# Metabolites identified in human serum from ulcerative colitis patients and healthy subjects by negative-mode HILIC LC-MS

Blood serum from people with ulcerative colitis, a chronic inflammatory bowel disease of the colon lining, and from age- and sex-matched healthy subjects was deproteinized with cold methanol and acetonitrile. The extracts were separated by hydrophilic interaction chromatography and analysed by high-resolution mass spectrometry in negative ion mode. Compounds were identified by accurate mass and MS/MS spectra matched against authentic standards. This page lists compounds found across patients and controls together, so it does not distinguish the two groups.

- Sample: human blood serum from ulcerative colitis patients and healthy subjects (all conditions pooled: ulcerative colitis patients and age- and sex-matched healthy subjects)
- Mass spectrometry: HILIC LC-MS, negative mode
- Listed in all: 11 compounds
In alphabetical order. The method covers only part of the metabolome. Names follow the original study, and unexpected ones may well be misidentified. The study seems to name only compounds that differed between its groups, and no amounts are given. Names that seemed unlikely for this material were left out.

- 3-Hydroxybutyric acid
- Androsterone sulfate
- Glutamine
- Hippuric acid
- Hypoxanthine
- Indoxyl sulfate
- Lactic acid
- Lauric acid
- Myristic acid
- Palmitic acid
- Phenylalanine

Indoxyl sulfate and hippuric acid are host–microbe co-metabolites: gut bacteria break down tryptophan and dietary aromatic compounds, and the liver then conjugates the products. The list also includes the ketone body 3-hydroxybutyric acid, lactic acid, saturated fatty acids from lauric to palmitic acid, and the steroid conjugate androsterone sulfate.